Lipids in human SU-DHL-6 lymphoma cells given imidazole ketone erastin with or without beta-mercaptoethanol

Imidazole ketone erastin (IKE) inhibits system xc-, the cystine-glutamate antiporter. This depletes glutathione and triggers ferroptosis, a cell death driven by lipid peroxidation. Beta-mercaptoethanol reduces cystine in the medium to cysteine, which cells can take up by other transporters, so it bypasses the block. Human SU-DHL-6 diffuse large B cell lymphoma cells were given 500 nM IKE for 24 h with or without 10 µM beta-mercaptoethanol, and their lipids were profiled by LC-MS in negative ion mode.

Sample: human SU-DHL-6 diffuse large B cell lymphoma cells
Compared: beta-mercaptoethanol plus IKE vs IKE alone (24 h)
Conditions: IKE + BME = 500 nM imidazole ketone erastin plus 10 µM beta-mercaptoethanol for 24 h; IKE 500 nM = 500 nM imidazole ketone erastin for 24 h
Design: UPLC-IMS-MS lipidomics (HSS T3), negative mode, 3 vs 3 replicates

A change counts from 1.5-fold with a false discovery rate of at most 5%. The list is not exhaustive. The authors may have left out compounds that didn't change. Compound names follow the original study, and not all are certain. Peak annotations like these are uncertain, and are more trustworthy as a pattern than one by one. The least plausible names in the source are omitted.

Of 12 compounds tested, 1 was higher and none lower in “IKE + BME” than in “IKE 500 nM”.

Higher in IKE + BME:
name	factor
LPC 16:0	1.7x

Lysophosphatidylcholine 16:0 was higher when beta-mercaptoethanol accompanied IKE, near the level seen in vehicle-treated cells. Only a small panel of annotated lipids was measured.